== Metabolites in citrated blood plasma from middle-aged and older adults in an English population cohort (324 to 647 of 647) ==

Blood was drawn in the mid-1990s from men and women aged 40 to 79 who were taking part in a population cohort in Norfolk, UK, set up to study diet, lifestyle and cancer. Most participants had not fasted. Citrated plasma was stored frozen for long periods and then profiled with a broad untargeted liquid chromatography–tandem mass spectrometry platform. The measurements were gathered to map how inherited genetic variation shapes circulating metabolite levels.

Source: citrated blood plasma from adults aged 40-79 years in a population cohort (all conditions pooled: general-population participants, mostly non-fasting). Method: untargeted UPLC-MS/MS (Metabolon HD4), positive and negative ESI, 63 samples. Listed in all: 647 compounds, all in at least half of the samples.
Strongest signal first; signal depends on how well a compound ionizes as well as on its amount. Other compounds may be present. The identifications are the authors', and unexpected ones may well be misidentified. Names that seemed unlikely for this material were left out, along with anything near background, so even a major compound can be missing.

  PE 16:0_18:1  seen in 61 of 63
  Arabitol or Xylitol
  Ergothioneine
  Orotic acid
  HexCer 18:1;O2/16:0
  2,3-Dihydroxyisovaleric acid
  PC 15:0_20:4 (tentative)
  2-Aminophenol sulfate
  LPC 20:2 (tentative)
  Pseudouridine
  2-Hydroxydecanoic acid
  PC 17:0_22:6 (tentative)
  MG 18:3
  Nicotinamide
  Sarcosine  seen in 60 of 63
  PC 14:0_22:6 (tentative)
  CAR 18:0
  3-Methylhistidine  seen in 61 of 63
  Bilirubin (tentative)
  9-Hydroxystearic acid  seen in 60 of 63
  Hypotaurine
  Salicylic acid
  Cortisol  seen in 62 of 63
  16alpha-Hydroxy-DHEA 3-sulfate  seen in 61 of 63
  PE P-16:0/18:2 (tentative)
  Glycoursodeoxycholic acid
  Cysteinylglycine disulfide  seen in 62 of 63
  Octadecanedioic acid
  3-Hydroxy-2-ethylpropionic acid
  LPE 18:0 (tentative)
  1-Methyladenosine
  Taurochenodeoxycholic acid  seen in 62 of 63
  3-Methylxanthine
  Methyl 4-hydroxybenzoate sulfate  seen in 59 of 63
  4-Allylphenol sulfate
  PC P-18:0/22:6 (tentative)
  PC 18:2_18:3 (tentative)
  MG 20:3
  N-Acetylarginine
  Oleoyl ethanolamide
  PC 15:0_22:6 (tentative)
  Piperine  seen in 57 of 63
  gamma-Glu-Thr
  Hydrocinnamic acid  seen in 61 of 63
  gamma-Glu-Val  seen in 62 of 63
  FA 22:2  seen in 54 of 63
  Theanine  seen in 52 of 63
  Erythritol
  Taurocholenate sulfate
  N-Acetylputrescine
  Eicosanedioic acid
  LPC 20:1 (tentative)
  Isovaleric acid  seen in 61 of 63
  Glycerol 3-phosphate
  Phenyllactic acid
  3-Hydroxydodecanoic acid
  LPE 16:0 (tentative)
  Homostachydrine (tentative)
  Taurolithocholic acid 3-sulfate  seen in 61 of 63
  PC 18:2_20:5 (tentative)  seen in 62 of 63
  N-Acetylneuraminic acid
  Oleoylcholine
  4-Ethylphenyl sulfate
  gamma-Tocopherol or beta-Tocopherol  seen in 62 of 63
  3-Hydroxydecanoic acid
  CAR 14:0
  O-Sulfotyrosine
  gamma-Glu-Ala  seen in 59 of 63
  5-Acetylamino-6-formylamino-3-methyluracil  seen in 60 of 63
  1-Methylnicotinamide
  LPA 16:0
  3-Hydroxyhippuric acid
  N5-Acetylornithine
  CAR 16:1 (tentative)
  Valeric acid
  12-HETE  seen in 62 of 63
  MG 15:0  seen in 62 of 63
  Glycodeoxycholic acid sulfate  seen in 61 of 63
  7-Methylxanthine  seen in 62 of 63
  1,7-Dimethyluric acid
  LPE 18:1 (tentative)
  Galactonic acid  seen in 60 of 63
  Methionine sulfone
  LPE 20:3 (tentative)  seen in 62 of 63
  Hexadecanedioic acid
  Azelaic acid
  N-Acetylcarnosine  seen in 58 of 63
  2-Furoylglycine  seen in 62 of 63
  CAR 6:0
  Cyclo(Ala-Pro)
  LPA 20:4  seen in 62 of 63
  Cholic acid  seen in 61 of 63
  6-Hydroxyindole sulfate  seen in 62 of 63
  4-Hydroxyhippuric acid
  Tetradecanedioic acid
  PI 18:0_18:2
  2-Hydroxyisocaproic acid
  1-Pyrroline-5-carboxylic acid
  Tartronic acid  seen in 61 of 63
  PC P-18:0/18:1  seen in 62 of 63
  Arachidonoylcholine
  Glycochenodeoxycholic acid sulfate
  Phe-Trp
  N-Formylmethionine
  PE P-16:0/18:1 (tentative)
  N-Acetylaspartic acid
  S1P
  1-Methylimidazoleacetic acid
  gamma-Glu-Leu
  Dodecanedioic acid
  CAR 5:1  seen in 52 of 63
  5alpha-Pregnane-3beta,20alpha-diol disulfate
  Levulinic acid  seen in 60 of 63
  3-Hydroxyhexanoic acid
  Glutarylcarnitine
  S-Methylcysteine
  gamma-Glu-Met
  4-Hydroxyphenylpyruvic acid
  3-Methylglutaconic acid  seen in 51 of 63
  Taurodeoxycholic acid  seen in 49 of 63
  4-Guanidinobutanoic acid  seen in 62 of 63
  Guanosine  seen in 62 of 63
  MG 22:6  seen in 58 of 63
  3-Hydroxyoctanoic acid
  21-Hydroxypregnenolone disulfate  seen in 61 of 63
  Kynurenic acid
  Pregnenolone sulfate  seen in 58 of 63
  Acetoacetic acid  seen in 46 of 63
  2-Hydroxy-3-methylpentanoic acid
  MG 20:5 (tentative)  seen in 54 of 63
  epsilon-(gamma-Glutamyl)lysine
  Ribose  seen in 53 of 63
  LPE P-16:0 (tentative)
  LPI 18:0 (tentative)  seen in 59 of 63
  LPC O-18:0 (tentative)  seen in 58 of 63
  Cysteine-glutathione disulfide  seen in 59 of 63
  Glycochenodeoxycholic acid glucuronide
  Pro-Gly  seen in 57 of 63
  Cyclo(Leu-Pro)  seen in 46 of 63
  Thyroxine
  2-Aminoheptanoic acid  seen in 60 of 63
  Cinnamoylglycine  seen in 61 of 63
  LPC 22:4 (tentative)  seen in 62 of 63
  Orotidine
  1,3,7-Trimethyluric acid  seen in 62 of 63
  5-Hydroxylysine
  Thymol sulfate  seen in 61 of 63
  gamma-Glu-His  seen in 62 of 63
  1-Methylinosine
  Ferulic acid 4-sulfate  seen in 61 of 63
  PC P-16:0/16:1 (tentative)
  2-Hydroxyoctanoic acid
  Arabinose  seen in 47 of 63
  Cortisone  seen in 62 of 63
  PC 28:0  seen in 62 of 63
  Sphingosine  seen in 59 of 63
  3-Methylglutarylcarnitine  seen in 62 of 63
  Taurocholic acid  seen in 61 of 63
  Glycochenodeoxycholic acid  seen in 61 of 63
  PC 16:1_18:3 (tentative)  seen in 57 of 63
  Succinylcarnitine
  Cys-Gly  seen in 43 of 63
  Methyl glucopyranoside  seen in 62 of 63
  gamma-Glu-Glu
  5-Bromotryptophan
  3-(3-Hydroxyphenyl)propanoic acid  seen in 53 of 63
  Saccharin  seen in 47 of 63
  1-Methyluric acid  seen in 61 of 63
  Ursodeoxycholic acid  seen in 54 of 63
  3-Methoxytyrosine
  Glycolithocholic acid  seen in 57 of 63
  Linoleoyl ethanolamide
  4-Vinylguaiacol sulfate  seen in 57 of 63
  2-Methoxyresorcinol sulfate  seen in 53 of 63
  3-Hydroxybutyrylcarnitine
  Homocitrulline  seen in 57 of 63
  4-Acetamidobutanoic acid
  Quinolinic acid
  N-Acetylmethionine
  3-Ureidopropionic acid
  Salicyluric acid  seen in 62 of 63
  gamma-CEHC
  Docosahexaenoylcholine
  5-Methyluridine
  N-Acetyltaurine  seen in 62 of 63
  N-Methylpipecolic acid  seen in 34 of 63
  N-Acetyl-beta-alanine  seen in 58 of 63
  N-Acetylasparagine
  PI 16:0_20:4 (tentative)  seen in 60 of 63
  N-Palmitoylglycine
  Dihydrothymine
  Etiocholanolone glucuronide  seen in 60 of 63
  Biliverdin  seen in 62 of 63
  N2,N2-Dimethylguanosine
  LPC 20:0  seen in 60 of 63
  N-Acetylproline  seen in 55 of 63
  gamma-Glu-Ile (tentative)
  Vanillylmandelic acid
  3,4-Methyleneheptanoic acid  seen in 50 of 63
  LPE P-18:1 (tentative)
  Adenine
  LPC 19:0  seen in 56 of 63
  6-Oxopiperidine-2-carboxylic acid  seen in 59 of 63
  Gentisic acid  seen in 59 of 63
  PE 16:0_20:5 (tentative)  seen in 59 of 63
  LPE P-18:0 (tentative)
  LPE 20:5 (tentative)
  PC 18:2_22:5 (tentative)  seen in 56 of 63
  LPC P-18:1 (tentative)  seen in 59 of 63
  LPC 14:0 (tentative)  seen in 62 of 63
  gamma-Glu-Phe
  12,13-DiHOME  seen in 50 of 63
  Dihomo-linolenoylcholine  seen in 61 of 63
  1,3-Dimethyluric acid
  gamma-Glutamyl-2-aminobutyric acid  seen in 62 of 63
  2-Acetamidophenol sulfate  seen in 50 of 63
  p-Cresol glucuronide (tentative)  seen in 57 of 63
  5alpha-Androstane-3beta,17alpha-diol disulfate  seen in 54 of 63
  Androstanediol monosulfate  seen in 36 of 63
  Succinimide  seen in 59 of 63
  2-Aminooctanoic acid
  5'-Methylthioadenosine  seen in 59 of 63
  2-Oxobutanoic acid  seen in 37 of 63
  5alpha-Androstane-3alpha,17beta-diol monosulfate  seen in 61 of 63
  Sebacic acid  seen in 61 of 63
  4-Hydroxyphenylacetic acid  seen in 45 of 63
  8-Hydroxyoctanoic acid  seen in 52 of 63
  Hydantoin-5-propionic acid  seen in 61 of 63
  N6-Acetyllysine
  Dopamine sulfate
  Sucrose  seen in 54 of 63
  2-Aminoadipic acid  seen in 59 of 63
  Eugenol sulfate  seen in 61 of 63
  C-Glycosyltryptophan
  LPE 17:0 (tentative)  seen in 57 of 63
  N-Acetylglutamine  seen in 62 of 63
  5alpha-Pregnane-3beta,20alpha-diol monosulfate  seen in 57 of 63
  N-Acetyltryptophan
  Glycodeoxycholic acid  seen in 39 of 63
  N-Acetylhistidine  seen in 54 of 63
  Hydroquinone sulfate  seen in 62 of 63
  N-Acetylvaline
  Cer 18:0;O2/16:0
  Xanthurenic acid  seen in 62 of 63
  N-Acetylglutamic acid
  N-Acetylphenylalanine
  CAR 6:0;DC  seen in 61 of 63
  Pregnanediol 3-O-glucuronide  seen in 57 of 63
  HexCer 18:1;O2/18:0  seen in 56 of 63
  Imidazoleacetic acid  seen in 54 of 63
  LPG 16:0 (tentative)  seen in 57 of 63
  Isobutyrylglycine  seen in 54 of 63
  Pyrraline  seen in 61 of 63
  PC P-16:0/14:0 (tentative)  seen in 61 of 63
  Methyl indole-3-acetate  seen in 49 of 63
  gamma-Glu-Tyr
  Isovalerylglycine  seen in 59 of 63
  Maltose  seen in 49 of 63
  Phenylpyruvic acid
  9,10-DiHOME  seen in 42 of 63
  Propyl 4-hydroxybenzoate sulfate  seen in 36 of 63
  Dihydroferulic acid  seen in 49 of 63
  5-Hydroxyhexanoic acid  seen in 39 of 63
  Cholest-4-en-3-one  seen in 59 of 63
  o-Cresol sulfate
  Heme  seen in 37 of 63
  Propionylglycine  seen in 50 of 63
  Umbelliferone sulfate  seen in 60 of 63
  Pimelylcarnitine or Methyladipoylcarnitine  seen in 50 of 63
  Hyocholic acid  seen in 55 of 63
  N-Acetyl-1-methylhistidine (tentative)  seen in 59 of 63
  Suberic acid  seen in 43 of 63
  Glutaric acid  seen in 41 of 63
  Ribitol  seen in 48 of 63
  Cystathionine  seen in 36 of 63
  N-Acetylleucine  seen in 61 of 63
  Phenylacetic acid  seen in 38 of 63
  Phenylacetylglycine  seen in 60 of 63
  Imidazolepropionic acid  seen in 50 of 63
  Dimethyl sulfone  seen in 47 of 63
  Serotonin  seen in 44 of 63
  CAR 8:0;DC  seen in 48 of 63
  5alpha-Androstane-3beta,17beta-diol monosulfate  seen in 54 of 63
  N-Acetylisoleucine  seen in 46 of 63
  4-Acetylphenol sulfate  seen in 62 of 63
  5alpha-Pregnane-3beta,20beta-diol monosulfate  seen in 53 of 63
  Sumiki's acid  seen in 33 of 63
  Glycohyocholic acid  seen in 53 of 63
  5alpha-Androstane-3alpha,17beta-diol disulfate  seen in 45 of 63
  Uracil  seen in 42 of 63
  3-Phosphoglyceric acid  seen in 58 of 63
  N-Acetyltyrosine  seen in 56 of 63
  Eicosapentaenoylcholine  seen in 49 of 63
  3-(3-Hydroxyphenyl)propionic acid sulfate  seen in 51 of 63
  N-Acetylkynurenine  seen in 49 of 63
  LPC 24:0  seen in 46 of 63
  Sphinganine  seen in 60 of 63
  Hexanoylglycine  seen in 60 of 63
  N6-Carbamoylthreonyladenosine
  Oxindole  seen in 43 of 63
  Phenylacetylcarnitine  seen in 32 of 63
  Cysteinesulfinic acid  seen in 45 of 63
  S-Sulfocysteine  seen in 37 of 63
  LPE 16:1 (tentative)  seen in 45 of 63
  Maltotriose  seen in 32 of 63
  Acisoga  seen in 62 of 63
  3-Ethylphenyl sulfate  seen in 35 of 63
  Indoleacetyl glutamine  seen in 41 of 63
  N-Acetylcitrulline  seen in 47 of 63
  3-Hydroxysebacic acid  seen in 37 of 63
  Tyramine O-sulfate  seen in 45 of 63
  Guanidinosuccinic acid  seen in 49 of 63
  N-Acetyl-3-methylhistidine (tentative)  seen in 38 of 63
  5alpha-Androstan-3alpha,17alpha-diol monosulfate  seen in 38 of 63
  3,7-Dimethyluric acid  seen in 46 of 63
  Isoeugenol sulfate  seen in 37 of 63
  N-Formylphenylalanine  seen in 49 of 63
  Vanillic alcohol sulfate  seen in 47 of 63
  5alpha-Pregnane-3,20beta-diol disulfate  seen in 37 of 63
  Androstanediol glucuronide  seen in 34 of 63
  Succinyladenosine  seen in 42 of 63
  N2,N5-Diacetylornithine  seen in 45 of 63
  S-Adenosylhomocysteine  seen in 40 of 63
  Indole-3-carboxylic acid  seen in 35 of 63